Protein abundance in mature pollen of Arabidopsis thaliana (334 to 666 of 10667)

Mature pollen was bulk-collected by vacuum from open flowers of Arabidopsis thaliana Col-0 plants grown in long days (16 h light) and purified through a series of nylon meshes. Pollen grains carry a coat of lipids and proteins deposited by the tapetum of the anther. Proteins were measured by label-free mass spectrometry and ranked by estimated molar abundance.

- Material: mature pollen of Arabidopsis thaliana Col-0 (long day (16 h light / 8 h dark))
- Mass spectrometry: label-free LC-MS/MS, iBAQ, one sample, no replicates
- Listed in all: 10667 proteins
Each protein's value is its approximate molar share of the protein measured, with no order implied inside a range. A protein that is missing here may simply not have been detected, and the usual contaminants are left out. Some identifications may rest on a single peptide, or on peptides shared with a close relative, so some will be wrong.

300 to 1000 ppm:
- A36 (Aspartic proteinase 36) [Q4V3D2]
- AAC2 (ADP,ATP carrier protein 2, mitochondrial) [P40941]
- AAE3 (Oxalate--CoA ligase) [Q9SMT7]
- ACCT2 (Acetyl-CoA acetyltransferase 2) [Q8S4Y1]
- ACLB-2 (ATP-citrate synthase beta chain protein 2) [Q9FGX1]
- ACX1.2 (Putative peroxisomal acyl-coenzyme A oxidase 1.2) [Q9ZQP2]
- ACX3 (Acyl-coenzyme A oxidase 3, peroxisomal) [P0CZ23]
- ACX4 (Acyl-coenzyme A oxidase 4, peroxisomal) [Q96329]
- AHA9 (ATPase 9, plasma membrane-type) [Q42556]
- AIM1 (Peroxisomal fatty acid beta-oxidation multifunctional protein AIM1) [Q9ZPI6]
- AIP1-1 (Actin-interacting protein 1-1) [Q9ZU34]
- AIR12 (Auxin-induced in root cultures protein 12) [Q94BT2]
- AKR4C9 (NADPH-dependent aldo-keto reductase, chloroplastic) [Q0PGJ6]
- ALDH7B4 (Aldehyde dehydrogenase family 7 member B4) [Q9SYG7]
- ALIS3 (ALA-interacting subunit 3) [Q9SLK2]
- AMC4 (Metacaspase-4) [O64517]
- APK3 (Adenylyl-sulfate kinase 3) [Q9SRW7]
- APM1 (Aminopeptidase M1) [Q8VZH2]
- APS2 (ATP sulfurylase 2) [Q43870]
- APX3 (L-ascorbate peroxidase 3) [Q42564]
- ASP5 (Aspartate aminotransferase, chloroplastic) [P46248]
- At1g02813 (Uncharacterized protein) [AT1G02813]
- At1g04170 (protein-synthesizing GTPase) [AT1G04170]
- At1g04670 (Uncharacterized protein) [AT1G04670]
- At1g06260 (Cysteine proteinases superfamily protein) [AT1G06260]
- At1g07660 (Histone H4) [P59259]
- At1g07750 (AT1G07750 protein) [AT1G07750]
- At1g09640 (Probable elongation factor 1-gamma 1) [O04487]
- At1g10590 (At1g10590/F20B24_1) [AT1G10590]
- AT1G11765
- At1g19500 (Uncharacterized protein) [AT1G19500]
- At1g26850 (Probable methyltransferase PMT2) [B9DFI7]
- AT1G29250
- At1g30710 (Berberine bridge enzyme-like 9) [Q9SA86]
- At1g32780 (Alcohol dehydrogenase-like 3) [A1L4Y2]
- At1g33170 (Probable methyltransferase PMT18) [Q9C884]
- At1g42480 (TLR4 regulator/MIR-interacting MSAP protein) [AT1G42480]
- At1g51250 (Uncharacterized protein) [AT1G51250]
- At1g51410 (NAD-dependent epimerase/dehydratase domain-containing protein) [AT1G51410]
- At1g52360 (Coatomer subunit beta'-2) [Q9C827]
- At1g62020 (Coatomer subunit alpha-1) [Q94A40]
- At1g64650 (Molybdate-anion transporter) [AT1G64650]
- At1g67350 (At1g67350) [AT1G67350]
- At1g70540 (Uncharacterized protein At1g70540) [AT1G70540]
- At1g70730 (Probable phosphoglucomutase, cytoplasmic 2) [Q9SGC1]
- At1g72960 (Protein ROOT HAIR DEFECTIVE 3 homolog 1) [Q9SSN0]
- At1g74010 (strictosidine synthase) [AT1G74010]
- At2g02720 (Probable pectate lyase 6) [O64510]
- At2g04520 (Eukaryotic translation initiation factor 4C) [AT2G04520]
- At2g10970 (Expressed protein) [AT2G10970]
- At2g18340 (Late embryogenesis abundant domain-containing protein / LEA domain-containing protein) [AT2G18340]
- At2g20360 (NADH dehydrogenase [ubiquinone] 1 alpha subcomplex subunit 9, mitochondrial) [Q9SK66]
- At2g20760 (Clathrin light chain 1) [Q9SKU1]
- At2g22795 (Uncharacterized protein) [AT2G22795]
- At2g22805 (Putative defensin-like protein 189) [Q2V468]
- At2g23900 (Putative polygalacturonase) [AT2G23900]
- At2g27730 (Uncharacterized protein At2g27730, mitochondrial) [Q9ZUX4]
- At2g28440 (En/Spm-like transposon protein) [AT2G28440]
- At2g36580 (Pyruvate kinase) [AT2G36580]
- At2g44560 (Endoglucanase 14) [Q8S8Q4]
- At2g46140 (Desiccation-related protein At2g46140) [O82355]
- At3g03080 (2-alkenal reductase [NAD(P)(+)]) [AT3G03080]
- At3g03100 (Probable NADH dehydrogenase [ubiquinone] 1 alpha subcomplex subunit 12) [Q9M9M9]
- At3g05500 (REF/SRPP-like protein At3g05500) [Q9MA63]
- At3g07850 (Exopolygalacturonase clone GBGA483) [P49063]
- At3g09930 (GDSL esterase/lipase At3g09930) [Q9SF94]
- At3g10455 (Plant self-incompatibility protein S1 family protein) [AT3G10455]
- At3g13930 (Dihydrolipoyllysine-residue acetyltransferase component 2 of pyruvate dehydrogenase complex, mitochondrial) [Q8RWN9]
- At3g15020 (Malate dehydrogenase 2, mitochondrial) [Q9LKA3]
- At3g15260 (Probable protein phosphatase 2C 39) [Q9LDA7]
- At3g17020 (AT3g17020/K14A17_14) [AT3G17020]
- At3g22850 ((thale cress) hypothetical protein) [AT3G22850]
- At3g23300 (Probable methyltransferase PMT1) [Q8H118]
- At3g27930 (Beta-galactosidase) [AT3G27930]
- At3g28820 (Mediator of RNA polymerase II transcription subunit-like protein, putative (DUF1216)) [AT3G28820]
- At3g46750 (Low-temperature-induced protein) [AT3G46750]
- AT3G55190
- At3g55410 (2-oxoglutarate dehydrogenase, E1 subunit-like protein) [AT3G55410]
- At3g55430 (glucan endo-1,3-beta-D-glucosidase) [AT3G55430]
- At3g61200 (Thioesterase domain-containing protein) [AT3G61200]
- At3g62730 (Desiccation-like protein) [AT3G62730]
- At4g02580 (NADH dehydrogenase [ubiquinone] flavoprotein 2, mitochondrial) [O22769]
- At4g10440 (Probable methyltransferase PMT17) [Q9SZX8]
- At4g12130 (Putative transferase At4g12130, mitochondrial) [Q8L733]
- At4g12980 (Cytochrome b561 and DOMON domain-containing protein At4g12980) [Q9SV71]
- At4g20460 (Probable UDP-arabinose 4-epimerase 3) [Q9SUN3]
- At4g23895 (AT4G23895 protein) [AT4G23895]
- At4g25780 (SCP domain-containing protein) [AT4G25780]
- At4g28440 (Uncharacterized protein At4g28440) [O49453]
- At4g31340 (Uncharacterized protein At4g31340) [AT4G31340]
- At4g31480 (Coatomer subunit beta-1) [Q9SV21]
- At4g34450 (Coatomer subunit gamma) [Q0WW26]
- At5g04830 ((thale cress) hypothetical protein) [AT5G04830]
- AT5G08060
- At5g08300 (Succinate--CoA ligase [ADP-forming] subunit alpha-1, mitochondrial) [P68209]
- At5g10730 (NAD(P)-binding domain-containing protein) [AT5G10730]
- At5g11770 (NADH dehydrogenase [ubiquinone] iron-sulfur protein 7, mitochondrial) [Q42577]
- AT5G13420
- At5g13450 (ATP synthase subunit O, mitochondrial) [Q96251]
- AT5G14030
- At5g16450 (Putative 4-hydroxy-4-methyl-2-oxoglutarate aldolase 2) [Q9FFE0]
- AT5G17340
- At5g24940 (Probable protein phosphatase 2C 71) [Q4PSE8]
- At5g27820 ((thale cress) hypothetical protein) [AT5G27820]
- At5g27980 (Late embryogenesis abundant protein 47) [Q8GWT7]
- At5g45880 (At5g45880) [AT5G45880]
- At5g55070 (Dihydrolipoyllysine-residue succinyltransferase component of 2-oxoglutarate dehydrogenase complex 1, mitochondrial) [Q9FLQ4]
- At5g62750 (Uncharacterized protein) [AT5G62750]
- At5g64790 (glucan endo-1,3-beta-D-glucosidase) [AT5G64790]
- ATJ3 (Chaperone protein dnaJ 3) [Q94AW8]
- ATPC (ATP synthase subunit gamma, mitochondrial) [Q96250]
- ATX1 (Copper transport protein ATX1) [Q94BT9]
- AVP1 (Pyrophosphate-energized vacuolar membrane proton pump 1) [P31414]
- AXS2 (UDP-D-apiose/UDP-D-xylose synthase 2) [Q9SGE0]
- BFRUCT3 (Acid beta-fructofuranosidase 3, vacuolar) [Q43348]
- BFRUCT4 (Acid beta-fructofuranosidase 4, vacuolar) [Q39041]
- BGAL11 (Beta-galactosidase 11) [Q9SCV1]
- BTR1 (Protein BTR1) [Q9LZ82]
- CAD8 (Cinnamyl alcohol dehydrogenase 8) [Q02972]
- CAM6 (Calmodulin-6) [Q03509]
- CAP1 (Cyclase-associated protein 1) [O65902]
- CAT2 (Catalase-2) [P25819]
- CBR2 (NADH-cytochrome b5 reductase-like protein) [P83291]
- CCT2 (T-complex protein 1 subunit beta) [Q940P8]
- CCT3 (T-complex protein 1 subunit gamma) [Q84WV1]
- CCT7 (T-complex protein 1 subunit eta) [Q9SF16]
- CCT8 (T-complex protein 1 subunit theta) [Q94K05]
- CDI (Protein CDI) [Q9XIP8]
- CGR2 (Probable pectin methylesterase CGR2) [Q9M2Y6]
- CGR3 (Probable pectin methylesterase CGR3) [Q0WPN7]
- CHC2 (Clathrin heavy chain 2) [Q0WLB5]
- ChlADR1 (NADPH-dependent aldehyde reductase 1, chloroplastic) [Q9FZ42]
- CHX19 (Cation/H(+) antiporter 19) [Q9LUN4]
- CIB22 (NADH dehydrogenase [ubiquinone] 1 beta subcomplex subunit 9) [Q945M1]
- CML13 (Probable calcium-binding protein CML13) [Q94AZ4]
- CML25 (Probable calcium-binding protein CML25) [Q9FYK2]
- CML42 (Calcium-binding protein CML42) [Q9SVG9]
- COX2 (Cytochrome c oxidase subunit 2) [P93285]
- COX5B-1 (Cytochrome c oxidase subunit 5b-1, mitochondrial) [Q9LW15]
- COX5B-2 (Cytochrome c oxidase subunit 5b-2, mitochondrial) [Q9SSB8]
- CRRSP18 (Cysteine-rich repeat secretory protein 18) [Q9LRM1]
- CSD3 (Superoxide dismutase [Cu-Zn] 3) [Q9FK60]
- CSY4 (Citrate synthase 4, mitochondrial) [P20115]
- CXE8 (Probable carboxylesterase 8) [O64640]
- CYFBP (Fructose-1,6-bisphosphatase, cytosolic) [Q9MA79]
- CYP20-1 (Peptidyl-prolyl cis-trans isomerase CYP20-1) [Q9SP02]
- CYS1 (Cysteine proteinase inhibitor 1) [Q945Q1]
- CYS2 (Cysteine proteinase inhibitor 2) [Q8L5T9]
- CYS4 (Cysteine proteinase inhibitor 4) [Q84WT8]
- CYTC-2 (Cytochrome c-2) [Q9T0G2]
- DHAR2 (Glutathione S-transferase DHAR2) [Q9FRL8]
- DRP1C (Phragmoplastin DRP1C) [Q8LF21]
- E1 ALPHA (Pyruvate dehydrogenase E1 component subunit alpha-1, mitochondrial) [P52901]
- EBP1 (ERBB-3 BINDING PROTEIN 1) [Q96327]
- EMB1467 (NADH dehydrogenase [ubiquinone] iron-sulfur protein 1, mitochondrial) [Q9FGI6]
- ENODL5 (Early nodulin-like protein 5) [Q9LII0]
- ENODL6 (Early nodulin-like protein 6) [Q4PSZ8]
- ERD3 (Probable methyltransferase PMT21) [Q94II3]
- ERDJ3B (DnaJ protein ERDJ3B) [Q9LZK5]
- ESFL6 (EMBRYO SURROUNDING FACTOR 1-like protein 6) [O82377]
- ESFL8 (EMBRYO SURROUNDING FACTOR 1-like protein 8) [A8MR88]
- EXPA24 (Expansin-A24) [Q9FL76]
- FBA3 (Fructose-bisphosphate aldolase 3, chloroplastic) [Q9ZU52]
- FKBP62 (Peptidyl-prolyl cis-trans isomerase FKBP62) [Q38931]
- FQR1 (NAD(P)H dehydrogenase (quinone) FQR1) [Q9LSQ5]
- FRO1 (NADH dehydrogenase [ubiquinone] iron-sulfur protein 4, mitochondrial) [Q9FJW4]
- FUM1 (Fumarate hydratase 1, mitochondrial) [P93033]
- FUM2 (Fumarate hydratase 2) [Q9FI53]
- GAL1 (Galactokinase) [Q9SEE5]
- GAMMACA3 (Gamma carbonic anhydrase 3, mitochondrial) [Q94AU7]
- GAMMACAL1 (Gamma carbonic anhydrase-like 1, mitochondrial) [Q9FMV1]
- GDCST (Aminomethyltransferase, mitochondrial) [O65396]
- GLCAK1 (Glucuronokinase 1) [Q93ZC9]
- GLDP1 (Glycine dehydrogenase (decarboxylating) 1, mitochondrial) [Q94B78]
- GRF10 (14-3-3-like protein GF14 epsilon) [P48347]
- GRF7 (14-3-3-like protein GF14 nu) [Q96300]
- GRP17 (Tapetal oleosin GRP-17) [Q9LY09]
- GRXC4 (Glutaredoxin-C4) [Q8LFQ6]
- GSTF2 (Glutathione S-transferase F2) [P46422]
- HINT1 (Adenylylsulfatase HINT1) [Q8GUN2]
- HIRD11 (Dehydrin HIRD11) [Q9SLJ2]
- HSP70-10 (Heat shock 70 kDa protein 10, mitochondrial) [Q9LDZ0]
- HSP70-14 (Heat shock 70 kDa protein 14) [Q9S7C0]
- HSP70-17 (Heat shock 70 kDa protein 17) [F4JMJ1]
- HSP70-3 (Heat shock 70 kDa protein 3) [O65719]
- HTR2 (Histone H3.1) [P59226]
- IDH1 (Isocitrate dehydrogenase [NAD] regulatory subunit 1, mitochondrial) [Q8LFC0]
- IDH5 (Isocitrate dehydrogenase [NAD] catalytic subunit 5, mitochondrial) [Q945K7]
- KAS1 (3-oxoacyl-[acyl-carrier-protein] synthase I, chloroplastic) [P52410]
- LACS5 (Long chain acyl-CoA synthetase 5) [Q9T009]
- LACS6 (Long chain acyl-CoA synthetase 6, peroxisomal) [Q8LPS1]
- LAP1 (Leucine aminopeptidase 1) [P30184]
- LCR11 (Putative defensin-like protein 152) [P82726]
- LCR34 (Putative defensin-like protein 142) [P82749]
- LCR4 (Putative defensin-like protein 148) [P82719]
- LHT2 (Lysine histidine transporter 2) [Q9LRB5]
- LRX7 (Leucine-rich repeat extensin-like protein 7) [Q4PSE6]
- MDAR2 (Monodehydroascorbate reductase 2) [Q93WJ8]
- MDH2 (Malate dehydrogenase 2, cytoplasmic) [P57106]
- METK4 (S-adenosylmethionine synthase 4) [Q9LUT2]
- MPA1 (Puromycin-sensitive aminopeptidase) [Q8H0S9]
- MPK8 (Mitogen-activated protein kinase 8) [Q9LM33]
- MUR1 (GDP-mannose 4,6 dehydratase 2) [P93031]
- NAD9 (NADH dehydrogenase [ubiquinone] iron-sulfur protein 3) [Q95748]
- NADP-ME3 (NADP-dependent malic enzyme 3) [Q9XGZ0]
- NDB2 (External alternative NAD(P)H-ubiquinone oxidoreductase B2, mitochondrial) [Q94BV7]
- NDK1 (Nucleoside diphosphate kinase 1) [P39207]
- NTR2 (Thioredoxin reductase 2) [Q39242]
- OASA1 (Cysteine synthase 1) [P47998]
- OBAP1B (Oil body-associated protein 1B) [Q8GWR2]
- OBAP2B (Oil body-associated protein 2B) [Q1PE68]
- OEP163 (Outer envelope pore protein 16-3, chloroplastic/mitochondrial) [O48528]
- OST48 (Dolichyl-diphosphooligosaccharide--protein glycosyltransferase 48 kDa subunit) [Q944K2]
- P4H4 (Probable prolyl 4-hydroxylase 4) [Q8LAN3]
- PAB1 (Proteasome subunit alpha type-2-A) [O23708]
- PAB3 (Polyadenylate-binding protein 3) [O64380]
- PAB5 (Polyadenylate-binding protein 5) [Q05196]
- PAE1 (Proteasome subunit alpha type-5-A) [O81149]
- PAG1 (Proteasome subunit alpha type-3) [O23715]
- PAP21 (Purple acid phosphatase 21) [Q9LXI4]
- PAP26 (Bifunctional purple acid phosphatase 26) [Q949Y3]
- PBA1 (Proteasome subunit beta type-6) [Q8LD27]
- PBB1 (Proteasome subunit beta type-7-A) [O23710]
- PDIL1-2 (Protein disulfide isomerase-like 1-2) [Q9SRG3]
- PDIL1-4 (Protein disulfide isomerase-like 1-4) [Q9FF55]
- PDIL2-2 (Protein disulfide-isomerase like 2-2) [Q9MAU6]
- PER65 (Peroxidase 65) [Q9FJR1]
- PFK3 (ATP-dependent 6-phosphofructokinase 3) [Q94AA4]
- PGDH1 (D-3-phosphoglycerate dehydrogenase 1, chloroplastic) [O49485]
- PGIC (Glucose-6-phosphate isomerase, cytosolic) [P34795]
- PGM (Phosphoglycerate mutase-like protein) [Q8GY96]
- PGM1 (2,3-bisphosphoglycerate-independent phosphoglycerate mutase 1) [O04499]
- PLA2-DELTA (Phospholipase A2-delta) [Q8GV50]
- PLAT1 (PLAT domain-containing protein 1) [O65660]
- PLIM2A (LIM domain-containing protein PLIM2a) [O80839]
- PLIM2C (LIM domain-containing protein PLIM2c) [Q500W4]
- PMDH1 (Malate dehydrogenase 1, peroxisomal) [O82399]
- PME28 (Putative pectinesterase/pectinesterase inhibitor 28) [Q3E8Z8]
- PME4 (Pectinesterase 4) [O80722]
- PME48 (Probable pectinesterase 48) [Q9LY19]
- PMEI1 (Pectinesterase inhibitor 1) [Q9LNF2]
- PP2A4 (Serine/threonine-protein phosphatase PP2A-4 catalytic subunit) [P48578]
- PPA5 (Soluble inorganic pyrophosphatase 5) [O82597]
- PPC4 (Phosphoenolpyruvate carboxylase 4) [Q8GVE8]
- PPI1 (Proton pump-interactor 1) [O23144]
- PSAT1 (Phosphoserine aminotransferase 1, chloroplastic) [Q96255]
- PSL5 (Probable glucan 1,3-alpha-glucosidase) [Q9FN05]
- PUMP1 (Mitochondrial uncoupling protein 1) [O81845]
- PVA21 (Vesicle-associated protein 2-1) [Q9LVU1]
- QCR7-1 (Cytochrome b-c1 complex subunit 7-1, mitochondrial) [Q9SUU5]
- QCR9 (Cytochrome b-c1 complex subunit 9, mitochondrial) [Q9LXJ2]
- RABC1 (Ras-related protein RABC1) [O23657]
- RABD2B (Ras-related protein RABD2b) [Q9FPJ4]
- RABE1C (Ras-related protein RABE1c) [P28186]
- RABH1B (Ras-related protein RABH1b) [O80501]
- RACK1A (Small ribosomal subunit protein RACK1z) [O24456]
- RACK1C (Small ribosomal subunit protein RACK1x) [Q9LV28]
- RBG7 (Glycine-rich RNA-binding protein 7) [Q03250]
- RH11 (DEAD-box ATP-dependent RNA helicase 11) [Q8LA13]
- RHM3 (Trifunctional UDP-glucose 4,6-dehydratase/UDP-4-keto-6-deoxy-D-glucose 3,5-epimerase/UDP-4-keto-L-rhamnose-reductase RHM3) [Q9LH76]
- RICE1 (Protein RISC-INTERACTING CLEARING 3'-5' EXORIBONUCLEASE 1) [Q9SF21]
- ROH1A (Protein ROH1A) [Q9CAK4]
- RPL13AA (Large ribosomal subunit protein uL13z) [Q9SFU1]
- RPL13AB (Large ribosomal subunit protein uL13y) [Q9LRX8]
- RPL13D (Large ribosomal subunit protein eL13x) [Q9FF90]
- RPL14A (Large ribosomal subunit protein eL14z) [Q9SIM4]
- RPL22B (Large ribosomal subunit protein eL22z) [Q9M9W1]
- RPL28C (Large ribosomal subunit protein eL28y) [Q9M0E2]
- RPL30B (Large ribosomal subunit protein eL30y) [Q8VZ19]
- RPL32B (Large ribosomal subunit protein eL32y) [Q9FHG2]
- RPL34C (Large ribosomal subunit protein eL34x) [Q9LJW6]
- RPL35B (Large ribosomal subunit protein uL29y) [O80626]
- RPL37AC (Large ribosomal subunit protein eL43y) [Q8RXU5]
- RPL4A (Large ribosomal subunit protein uL4z) [Q9SF40]
- RPL5B (Large ribosomal subunit protein uL18y) [P49227]
- RPL6A (Large ribosomal subunit protein eL6z) [Q9FZ76]
- RPL7C (Large ribosomal subunit protein uL30x) [P60039]
- RPL8A (Large ribosomal subunit protein uL2z) [P46286]
- RPN2 (Dolichyl-diphosphooligosaccharide--protein glycosyltransferase subunit 2) [Q93Z16]
- RPP2A (Large ribosomal subunit protein P2z) [P51407]
- RPS10B (Small ribosomal subunit protein eS10y) [Q9FFS8]
- RPS11C (Small ribosomal subunit protein uS17x) [P42733]
- RPS12C (Small ribosomal subunit protein eS12y) [Q9SKZ3]
- RPS20B (Small ribosomal subunit protein uS10y) [Q9STY6]
- RPS24A (Small ribosomal subunit protein eS24z) [Q9SS17]
- RPS25E (Small ribosomal subunit protein eS25w) [Q9T029]
- RPS27B (Small ribosomal subunit protein eS27y) [Q9M2F1]
- RPS27D (Small ribosomal subunit protein eS27w) [Q8L953]
- RPS28C (Small ribosomal subunit protein eS28x) [P34789]
- RPS2B (Small ribosomal subunit protein uS5y/uS5u/uS5v) [Q93VB8]
- RPS7A (Small ribosomal subunit protein eS7z) [Q9C514]
- RPS7B (Small ribosomal subunit protein eS7y) [Q9M885]
- RPT1A (26S proteasome regulatory subunit 7 homolog A) [Q9SSB5]
- RTNLB2 (Reticulon-like protein B2) [Q9SUT9]
- RTNLB5 (Reticulon-like protein B5) [O82352]
- SAC6 (Phosphoinositide phosphatase SAC6) [Q7X911]
- SAM2 (S-adenosylmethionine synthase 2) [P17562]
- SAR1A (Small COPII coat GTPase SAR1A) [O04834]
- SCRL18 (Putative defensin-like protein 240) [P82637]
- SCRL2 (Defensin-like protein 226) [P82621]
- SDF2 (Stromal cell-derived factor 2-like protein) [Q93ZE8]
- SDH5 (Succinate dehydrogenase subunit 5, mitochondrial) [Q9SX77]
- SDP6 (Glycerol-3-phosphate dehydrogenase SDP6, mitochondrial) [Q9SS48]
- SDRA (Short-chain dehydrogenase/reductase SDRA) [Q9S9W2]
- SEC13B (Protein transport protein SEC13 homolog B) [O64740]
- SPDSYN1 (Spermidine synthase 1) [Q9ZUB3]
- SPH8 (S-protein homolog 8) [B3H453]
- STP4 (Sugar transport protein 4) [Q39228]
- SUC1 (Sucrose transport protein SUC1) [Q39232]
- SULTR3;5 (Probable sulfate transporter 3.5) [Q94LW6]
- THFS (Formate--tetrahydrofolate ligase) [Q9SPK5]
- TIF3F1 (Eukaryotic translation initiation factor 3 subunit F) [O04202]
- TIF3I1 (Eukaryotic translation initiation factor 3 subunit I) [Q38884]
- TKL-1 (Transketolase-1, chloroplastic) [Q8RWV0]
- TKL-2 (Transketolase-2, chloroplastic) [F4IW47]
- TMN12 (Transmembrane 9 superfamily member 12) [F4JRE0]
- TMN3 (Transmembrane 9 superfamily member 3) [Q9ZPS7]
- TRX1 (Thioredoxin H1) [P29448]
- TRX3 (Thioredoxin H3) [Q42403]
- TRX5 (Thioredoxin H5) [Q39241]
- TSN1 (Ribonuclease TUDOR 1) [Q8VZG7]
- TSN2 (Ribonuclease TUDOR 2) [Q9FLT0]
- TUBB4 (Tubulin beta-4 chain) [P24636]
- UCH3 (Ubiquitin carboxyl-terminal hydrolase 3) [Q8GWE1]
- UXS1 (UDP-glucuronic acid decarboxylase 1) [Q8VZC0]
- VHA-C (V-type proton ATPase subunit C) [Q9SDS7]
- VHA-E1 (V-type proton ATPase subunit E1) [Q39258]
- VHA-G3 (V-type proton ATPase subunit G3) [Q9SZH0]
- VLN5 (Villin-5) [Q9LVC6]
- XI-E (Myosin-11) [F4HWY6]
- XK2 (Xylulose kinase 2) [Q949W8]
- YchF1 (Obg-like ATPase 1) [Q9SA73]
- YMF19 (ATP synthase protein YMF19) [P93303]